# Glucosamine 1-phosphate

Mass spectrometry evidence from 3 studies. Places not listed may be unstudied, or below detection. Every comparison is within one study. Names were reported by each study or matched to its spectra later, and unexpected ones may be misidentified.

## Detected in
- cultured cells (Escherichia coli) — 1 study
- SCC13 cells (Homo sapiens) — 1 study
- ascending aorta (Homo sapiens) — 1 study